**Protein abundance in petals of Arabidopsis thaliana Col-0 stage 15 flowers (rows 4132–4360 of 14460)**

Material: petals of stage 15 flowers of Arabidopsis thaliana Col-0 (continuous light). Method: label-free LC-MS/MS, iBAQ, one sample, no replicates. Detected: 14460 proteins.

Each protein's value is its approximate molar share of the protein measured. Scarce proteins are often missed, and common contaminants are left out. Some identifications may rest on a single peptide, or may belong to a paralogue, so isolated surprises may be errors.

rank	gene	description	amount (ppm)
4132	HSP90-4	Heat shock protein 90-4	26
4133	At5g06830	CDK5RAP3 protein homolog	26
4134	SPK1	Guanine nucleotide exchange factor SPIKE 1	26
4135	TRM9	tRNA (carboxymethyluridine(34)-5-O)-methyltransferase	26
4136	PRN2	Pirin-like protein 2	26
4137	At4g09520	Uncharacterized protein AT4g09520	26
4138	COG8	Conserved oligomeric Golgi complex subunit 8	26
4139	CAR7	Protein C2-DOMAIN ABA-RELATED 7	26
4140	TIR	Toll/interleukin-1 receptor-like protein	26
4141	HIPP07	Heavy metal-associated isoprenylated plant protein 7	26
4142	SWO1	Protein SWOLLEN 1	26
4143	SAD2	Importin beta-like SAD2	26
4144	RABD2A	Ras-related protein RABD2a	26
4145	At2g47850	Zinc finger CCCH domain-containing protein 32	26
4146	GIP1	GBF-interacting protein 1	26
4147	At4g01870	TolB protein-like protein	26
4148	ALDH3I1	Aldehyde dehydrogenase family 3 member I1, chloroplastic	26
4149	At5g58800	Probable NAD(P)H dehydrogenase (quinone) FQR1-like 3	26
4150	RPL35AC	Large ribosomal subunit protein eL33y	26
4151	RZ1C	Glycine-rich RNA-binding protein RZ1C	26
4152	At5g64130	(thale cress) hypothetical protein	26
4153	BGLU16	Beta-glucosidase 16	26
4154	At4g17260	L-lactate dehydrogenase	26
4155	SAMC1	S-adenosylmethionine carrier 1, chloroplastic/mitochondrial	26
4156	PRA1B6	PRA1 family protein B6	26
4157	COX6B-3	Cytochrome c oxidase subunit 6b-3	26
4158	At4g28000	P-loop containing nucleoside triphosphate hydrolases superfamily protein	26
4159	FZL	Probable transmembrane GTPase FZO-like, chloroplastic	26
4160	SKS1	Monocopper oxidase-like protein SKS1	26
4161	VPS35C	Vacuolar protein sorting-associated protein 35C	26
4162	At3g20800	Cell differentiation protein RCD1 homolog	26
4163	GRV2	DnaJ homolog subfamily C GRV2	26
4164	At4g27640	AT4G27640 protein	26
4165	BSK3	Serine/threonine-protein kinase BSK3	26
4166	At2g34300	Probable methyltransferase PMT25	26
4167	ALDH22A1	Aldehyde dehydrogenase 22A1	26
4168	PDF1A	Peptide deformylase 1A, chloroplastic/mitochondrial	26
4169	HCF173	Protein HIGH CHLOROPHYLL FLUORESCENCE PHENOTYPE 173, chloroplastic	26
4170	GH3.3	Indole-3-acetic acid-amido synthetase GH3.3	26
4171	At2g31060	Putative GTP-binding protein	26
4172	At3g18580	(thale cress) hypothetical protein	26
4173	At4g28400	Probable protein phosphatase 2C 58	26
4174	At3g02650	Small ribosomal subunit protein mS80 (rPPR6)	26
4175	LTPG13	Non-specific lipid transfer protein GPI-anchored 13	26
4176	FATA	Oleoyl-acyl carrier protein thioesterase 1, chloroplastic	26
4177	CRRSP26	Cysteine-rich repeat secretory protein 26	26
4178	PP16-1	16 kDa phloem protein 1	26
4179	PA200	Proteasome activator subunit 4	26
4180	At1g80180	MAPK kinase substrate protein At1g80180	26
4181	RPP13L4	Disease resistance RPP13-like protein 4	26
4182	CASP	Protein CASP	26
4183	At3g03330	AT3g03330/T21P5_25	26
4184	At3g02770	Putative 4-hydroxy-4-methyl-2-oxoglutarate aldolase 1	26
4185	At5g01610	Uncharacterized protein At5g01610	26
4186	BIG	Auxin transport protein BIG	26
4187	YBEY	Endoribonuclease YBEY, chloroplastic	26
4188	At2g03640	At2g03640	26
4189	At1g20760	Uncharacterized protein At1g20760	26
4190	FKBP20-1	Peptidyl-prolyl cis-trans isomerase FKBP20-1	26
4191	DOF2.4	Dof zinc finger protein DOF2.4	26
4192	CRSP	CO(2)-response secreted protease	26
4193	At1g12850	At1g12850/F13K23_8	26
4194	RDM16	Protein RDM16	26
4195	At3g17300	(thale cress) hypothetical protein	26
4196	PME4	Pectinesterase 4	26
4197	MIA40	Mitochondrial intermembrane space import and assembly protein 40 homolog	26
4198	NUP50B	Nuclear pore complex protein NUP50B	26
4199	At1g66940	non-specific serine/threonine protein kinase	26
4200	At5g23340	(thale cress) hypothetical protein	26
4201	At1g72690	At1g72690	26
4202	At5g24690	Uncharacterized protein At5g24690	26
4203	5FCL	5-formyltetrahydrofolate cyclo-ligase, mitochondrial	26
4204	At4g03200	Uncharacterized protein At4g03200	26
4205	At5g64090	Hyccin	25
4206	IMPL1	Phosphatase IMPL1, chloroplastic	25
4207	At5g52410	Oxidoreductase/transition metal ion-binding protein	25
4208	At5g10050	3-oxoacyl-[acyl-carrier-protein] reductase	25
4209	AT4G15960		25
4210	TYRAAT2	Arogenate dehydrogenase 2, chloroplastic	25
4211	IBR5	Protein-tyrosine-phosphatase IBR5	25
4212	EML3	Protein EMSY-LIKE 3	25
4213	DXS	1-deoxy-D-xylulose-5-phosphate synthase, chloroplastic	25
4214	BGAL11	Beta-galactosidase 11	25
4215	LARP6B	La-related protein 6B	25
4216	ARC6	Protein ACCUMULATION AND REPLICATION OF CHLOROPLASTS 6, chloroplastic	25
4217	At3g07140	GPI transamidase component Gpi16 subunit family protein	25
4218	At5g14430	Probable methyltransferase PMT9	25
4219	At5g01800	Pulmonary surfactant-associated protein B	25
4220	At5g18920	CHCH domain-containing protein	25
4221	At1g16740	50S ribosomal protein L20	25
4222	NFD3	Small ribosomal subunit protein uS11m	25
4223	RDL3	Probable cysteine protease RDL3	25
4224	AAE18	Probable acyl-activating enzyme 18, peroxisomal	25
4225	G6PD1	Glucose-6-phosphate 1-dehydrogenase 1, chloroplastic	25
4226	At2g37230	Large ribosomal subunit protein mL102 (rPPR5)	25
4227	PFK1	ATP-dependent 6-phosphofructokinase 1	25
4228	At1g79270	YTH domain-containing family protein	25
4229	At5g20160	H/ACA ribonucleoprotein complex subunit 2	25
4230	At3g01590	glucose-6-phosphate 1-epimerase	25
4231	PPD5	PsbP domain-containing protein 5, chloroplastic	25
4232	AT5G51410		25
4233	At1g47840	Hexokinase-like 1 protein	25
4234	TOP1A	DNA topoisomerase 1 alpha	25
4235	PAO2	Polyamine oxidase 2	25
4236	At4g15420	Ubiquitin fusion degradation UFD1 family protein	25
4237	QQT2	GPN-loop GTPase QQT2	25
4238	HISN6A		25
4239	VLN5	Villin-5	25
4240	At5g38890	At5g38890	25
4241	CHX19	Cation/H(+) antiporter 19	25
4242	MSI3	WD-40 repeat-containing protein MSI3	25
4243	AT3G15690		25
4244	RBP47C	Polyadenylate-binding protein RBP47C	25
4245	CBL3	Calcineurin B-like protein 3	25
4246	AMSH3	AMSH-like ubiquitin thioesterase 3	25
4247	At3g18940	Uncharacterized protein At3g18940	25
4248	AT5G56020		25
4249	LRX7	Leucine-rich repeat extensin-like protein 7	25
4250	SEC3A	Exocyst complex component SEC3A	25
4251	CIP7	COP1-interacting protein 7	25
4252	NOI4	Protein NOI4	25
4253	THE1	Receptor-like protein kinase THESEUS 1	25
4254	At2g02780	Probable LRR receptor-like serine/threonine-protein kinase At2g02780	25
4255	At2g19880	ceramide glucosyltransferase	25
4256	At5g58640	(thale cress) hypothetical protein	25
4257	NRPB9A	DNA-directed RNA polymerases II, IV and V subunit 9A	25
4258	GTE4	Transcription factor GTE4	25
4259	CBP60B	Calmodulin-binding protein 60 B	25
4260	CTN	Splicing factor Cactin	25
4261	VPS39	Vacuolar sorting protein 39	25
4262	COG1	Conserved oligomeric Golgi complex subunit 1	25
4263	MEBL	Membrane protein of ER body-like protein	25
4264	At1g15200	Pinin/SDK/MemA protein domain-containing protein	25
4265	At1g07990	Uncharacterized protein At1g07990	25
4266	At3g25700	Eukaryotic aspartyl protease family protein	25
4267	At2g38840	Putative guanylate binding protein	25
4268	At3g19950	E3 ubiquitin-protein ligase RING1-like	25
4269	APC1	Calcium-dependent mitochondrial ATP-magnesium/phosphate carrier protein 1	25
4270	At3g15180	ARM repeat superfamily protein	25
4271	OFUT1	O-fucosyltransferase 1	25
4272	At2g02720	Probable pectate lyase 6	25
4273	At5g14240	Uncharacterized protein At5g14240	25
4274	SSL8	Protein STRICTOSIDINE SYNTHASE-LIKE 8	25
4275	WRKY1	WRKY transcription factor 1	25
4276	At1g22430	Alcohol dehydrogenase-like 1	25
4277	RPL26B	Large ribosomal subunit protein uL24y	24
4278	At2g44210	At2g44210/F4I1.2	24
4279	At2g24440	(thale cress) hypothetical protein	24
4280	At3g62370	AT3G62370 protein	24
4281	SUS6	Sucrose synthase 6	24
4282	CID11	Polyadenylate-binding protein-interacting protein 11	24
4283	Mge1	GrpE protein homolog 1, mitochondrial	24
4284	MBD6	Methyl-CpG-binding domain-containing protein 6	24
4285	TMN4	Transmembrane 9 superfamily member 4	24
4286	RPS15AE	Small ribosomal subunit protein uS8my	24
4287	BT1	Adenine nucleotide transporter BT1, chloroplastic/mitochondrial	24
4288	CYP97A3	Protein LUTEIN DEFICIENT 5, chloroplastic	24
4289	CESA6	Cellulose synthase A catalytic subunit 6 [UDP-forming]	24
4290	At5g11340	Acyl-CoA N-acyltransferases (NAT) superfamily protein	24
4291	At5g16040	At5g16040	24
4292	At2g03505	At2g03505	24
4293	IQD32	Protein IQ-DOMAIN 32	24
4294	CDC25	Dual specificity phosphatase Cdc25	24
4295	PGRL1A	PGR5-like protein 1A, chloroplastic	24
4296	At5g16940	Carbon-sulfur lyase	24
4297	EMB2761	Threonine--tRNA ligase, chloroplastic/mitochondrial 2	24
4298	RGGA	RGG repeats nuclear RNA binding protein A	24
4299	MRSA2	Peptide methionine sulfoxide reductase A2	24
4300	UPL3	E3 ubiquitin-protein ligase UPL3	24
4301	OVA4	Tryptophan--tRNA ligase, chloroplastic/mitochondrial	24
4302	RPL3B	Large ribosomal subunit protein uL3m	24
4303	PRMT10	Protein arginine N-methyltransferase PRMT10	24
4304	CKA3	Casein kinase II subunit alpha-3	24
4305	MORF5	Multiple organellar RNA editing factor 5, chloroplastic/mitochondrial	24
4306	MEE4	NADH dehydrogenase [ubiquinone] 1 alpha subcomplex subunit 13-A	24
4307	At2g28430	At2g28430/T1B3.5	24
4308	DTX29	Protein DETOXIFICATION 29	24
4309	AMY1	Alpha-amylase 1	24
4310	ASD2	Alpha-L-arabinofuranosidase 2	24
4311	IPMS1	2-isopropylmalate synthase 1, chloroplastic	24
4312	At5g41770	Crooked neck protein, putative / cell cycle protein	24
4313	TOPP8	Serine/threonine-protein phosphatase PP1 isozyme 8	24
4314	COG6	Conserved oligomeric Golgi complex subunit 6	24
4315	AT3G52660		24
4316	At2g26210	Uncharacterized protein At2g26210	24
4317	At2g38580	Mitochondrial ATP synthase D chain-related protein	24
4318	AT5G42090		24
4319	At1g07470	Uncharacterized protein	24
4320	At2g03820	60S ribosomal export protein NMD3	24
4321	TGG3	Putative myrosinase 3	24
4322	LIS	U4/U6 small nuclear ribonucleoprotein PRP4-like protein	24
4323	At4g33110	S-adenosyl-L-methionine-dependent methyltransferases superfamily protein	24
4324	At5g66550	Maf-like protein	24
4325	LCR11	Putative defensin-like protein 152	24
4326	CDKC-2	Cyclin-dependent kinase C-2	24
4327	AT1G45688		24
4328	NRP2	NAP1-related protein 2	24
4329	VPS45	Vacuolar protein sorting-associated protein 45 homolog	24
4330	ORRM2	Organelle RRM domain-containing protein 2, mitochondrial	24
4331	DUT	Deoxyuridine 5'-triphosphate nucleotidohydrolase	24
4332	At4g27120	DDRGK domain-containing protein 1	24
4333	PIP2-5	Probable aquaporin PIP2-5	24
4334	GAUT4	Probable galacturonosyltransferase 4	24
4335	RH3	DEAD-box ATP-dependent RNA helicase 3, chloroplastic	24
4336	TTG1	Protein TRANSPARENT TESTA GLABRA 1	24
4337	At5g11330	FAD-binding domain-containing protein	24
4338	KIN13B	Kinesin-like protein KIN-13B	24
4339	At2g39725	(thale cress) hypothetical protein	24
4340	At1g02180	Ferredoxin-like protein	24
4341	At2g31710	Vacuolar ATPase assembly integral membrane protein VMA21 homolog	24
4342	At1g01730	T1N6.14 protein	24
4343	AT3G62650		24
4344	ACD32.1		24
4345	RIBA1	Bifunctional riboflavin biosynthesis protein RIBA 1, chloroplastic	24
4346	PROT2	Proline transporter 2	24
4347	At1g48090	Calcium-dependent lipid-binding family protein	24
4348	AT5G59840		24
4349	AT1G27540		24
4350	AT5G22460		24
4351	COG3	Conserved oligomeric Golgi complex subunit 3	24
4352	GALAK	Galacturonokinase	24
4353	DOT2	SART-1 family protein DOT2	24
4354	At3g13410	2-C-methyl-D-erythritol 4-phosphate cytidylyltransferase	24
4355	NSRA	Nuclear speckle RNA-binding protein A	24
4356	At1g14060	(thale cress) hypothetical protein	24
4357	KIN13A	Kinesin-like protein KIN-13A	24
4358	GATA25	GATA transcription factor 25	24
4359	PKL	CHD3-type chromatin-remodeling factor PICKLE	24
4360	SDC	Serine decarboxylase	24